**PG 33:1**

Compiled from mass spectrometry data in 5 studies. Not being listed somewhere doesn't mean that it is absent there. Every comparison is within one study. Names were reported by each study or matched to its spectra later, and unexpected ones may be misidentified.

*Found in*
- cultured cells (Escherichia coli)	1 study
- heart left ventricle (Homo sapiens)	1 study
- esophageal squamous cell carcinoma cells (Homo sapiens)	1 study
- cultured cells (Mycolicibacterium smegmatis)	1 study
- cultured cells (Sulfitobacter sp.)	1 study